Metabolites detected in rat serum by negative-mode HILIC LC-MS in an ovalbumin passive cutaneous anaphylaxis study

Serum was taken from Sprague-Dawley rats in a study of passive cutaneous anaphylaxis, a model of acute IgE-mediated skin allergy resembling urticaria, induced with ovalbumin. The animals included untreated controls, sensitized and challenged animals, and challenged animals given treatments such as electroacupuncture at two acupoints. Polar and lipid metabolites were separated on an amide (HILIC) column and identified by accurate mass and MS/MS spectra in negative ion mode. This page lists the compounds identified across all serum samples together.

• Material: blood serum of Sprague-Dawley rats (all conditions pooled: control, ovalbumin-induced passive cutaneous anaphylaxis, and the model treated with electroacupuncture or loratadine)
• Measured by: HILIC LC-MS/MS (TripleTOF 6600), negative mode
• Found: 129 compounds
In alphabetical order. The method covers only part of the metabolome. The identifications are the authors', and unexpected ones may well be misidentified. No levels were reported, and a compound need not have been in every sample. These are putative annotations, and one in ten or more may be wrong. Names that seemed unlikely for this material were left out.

1,5-Anhydroglucitol; 1-Methylhistidine; 12-HETE; 2-Hydroxybutyric acid; 3-Hydroxy-3-methylglutaric acid; 3-Hydroxybutyric acid; 3-Hydroxydecanoic acid; 3-Hydroxydodecanoic acid; 3-Hydroxyisovaleric acid; 3-Hydroxyoctanoic acid; 3-Methyl-2-oxobutanoic acid; 5-Hydroxyindoleacetic acid; Acetylglycine; Adenine; Alanine; alpha-Tocopherol; Anserine; Arabitol.
Arachidonic acid; Asparagine; Aspartic acid; Biliverdin; Capric acid; Carnosine; Cer 18:1;O2/16:0; Cer 42:2;O2; Cholesterol sulfate; Cholic acid; Citric acid; Citrulline; Cytidine; Deoxycholic acid; Deoxycytidine; Docosahexaenoic acid; EPA; FA 20:1.
FA 24:1; gamma-Tocopherol; Glucuronic acid; Glutamic acid; Glutamine; Glutathione; Glyceric acid; Glycerophosphoethanolamine; Glycerophosphoric acid; Glycocholic acid; Heptadecanoic acid; Hexadecanedioic acid; Hippuric acid; Homovanillic acid; Hydroxyphenyllactic acid; Hydroxyproline; Indole-3-acetic acid; Indole-3-carboxaldehyde.
Indole-3-propionic acid; Indoxyl sulfate; Inosine; Ketoleucine; Kynurenic acid; Lactic acid; Lauric acid; Leucine; Linoleic acid; LPA 16:0; LPA 18:0; LPA 18:1; LPE 16:0; LPE 18:1; LPE 18:2; LPI 18:0; Malic acid; Mannose.
myo-Inositol; Myristic acid; Myristoleic acid; N-Acetylglutamic acid; N-Acetylleucine; N-Acetylmethionine; N-Acetylphenylalanine; N-Acetyltryptophan; N-Acetylvaline; N-Glycolylneuraminic acid; N2,N2-Dimethylguanosine; Octadecanedioic acid; Oleic acid; Orotic acid; Palmitic acid; Palmitoleic acid; Pantothenic acid; PC 16:0_20:4.
PC 34:3; PE 16:0_18:2; PE 16:0_20:4; PE 18:0_18:2; PE 18:0_20:4; PE P-16:0/20:4; PE P-16:0/22:6; PE P-18:0/22:6; Pentadecanoic acid; Phenylalanine; Phenyllactic acid; Phenylpyruvic acid; PI 34:2; PI 36:2; PI 36:4; PI 38:4; PI 38:5; PI 38:6.
PI 40:6; Proline; Pseudouridine; Pyroglutamic acid; S-Adenosylhomocysteine; S1P d18:1; Sarcosine; Serine; SM 34:1;O2; SM 34:2;O2; SM 42:2;O2; Stearic acid; Taurine; Taurochenodeoxycholic acid; Taurocholic acid; Threonic acid; Tryptophan; Uracil.
Urocanic acid; Xanthosine; Xanthurenic acid.

Several compounds made or modified by gut bacteria were identified, including indoxyl sulfate, indole-3-propionic acid and hippuric acid, alongside conjugated and secondary bile acids such as taurocholic, glycocholic and deoxycholic acid. The lipids are mostly free fatty acids, lysophospholipids, and ethanolamine and inositol phospholipids, many of them carrying arachidonate or docosahexaenoate chains.